Lys-Ser

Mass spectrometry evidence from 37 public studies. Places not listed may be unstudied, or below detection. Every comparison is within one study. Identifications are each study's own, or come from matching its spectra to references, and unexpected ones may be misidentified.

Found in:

- feces (Mus musculus) [3 studies]
- feces (Homo sapiens) [2 studies]
- blood serum (Mus musculus) [2 studies]
- intestinal contents (Acrossocheilus fasciatus) [1 study]
- salivary gland (Aedes aegypti) [1 study]
- cultured cells (Alexandrium pacificum) [1 study]
- whole body (Anopheles coluzzii with Plasmodium falciparum) [1 study]
- liver (Aquarana catesbeiana) [1 study]
- fruiting body (Auricularia heimuer) [1 study]
- coelomic fluid (Azumapecten farreri) [1 study]
- larva (Danio rerio) [1 study]
- liver (Eleutheronema tetradactylum) [1 study]
- cecal contents (Gallus gallus) [1 study]
- jejunal contents (Gallus gallus) [1 study]
- colorectal tumor (Homo sapiens) [1 study]
- stomach (Homo sapiens) [1 study]
- colon (Homo sapiens) [1 study]
- skin fibroblasts (Homo sapiens) [1 study]
- saliva (Homo sapiens) [1 study]
- colorectum (Homo sapiens) [1 study]
- heart left ventricle (Mus musculus) [1 study]
- hepatocellular carcinoma (Mus musculus) [1 study]
- intestine (Mus musculus) [1 study]
- bone marrow-derived macrophages (Mus musculus) [1 study]
- longissimus dorsi muscle (Oryctolagus cuniculus) [1 study]
- liver (Silurus meridionalis) [1 study]
- intestinal contents (Siniperca chuatsi) [1 study]
- cultured cells (Staphylococcus aureus) [1 study]
- mycelium (Verticillium dahliae) [1 study]
- fermented vegetable (microbial community with Brassica napus with Allium chrysanthum) [1 study]

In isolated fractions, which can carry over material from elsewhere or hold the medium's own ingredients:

- cultured cells, culture medium (Enterococcus faecium) [1 study]
- cultured cells, culture medium (Lacticaseibacillus rhamnosus) [1 study]
- cultured cells, culture medium (Streptomyces sp. HU2014) [1 study]

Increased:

- Huang Suan fermented vegetable made from young rapeseed pods and Allium chrysanthum; fermentation day 5 vs day 0: 2-fold (n=3)
- Huang Suan fermented vegetable made from young rapeseed pods and Allium chrysanthum; fermentation day 10 vs day 0: 1.9-fold (n=3)
- Huang Suan fermented vegetable made from young rapeseed pods and Allium chrysanthum; fermentation day 15 vs day 0: 1.9-fold (n=3)
- Huang Suan fermented vegetable made from young rapeseed pods and Allium chrysanthum; fermentation day 20 vs day 0: 1.7-fold (n=3)

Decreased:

- feces of male C57BL/6J mice; cefaclor exposure vs no antibiotic: 2.8-fold (n=10)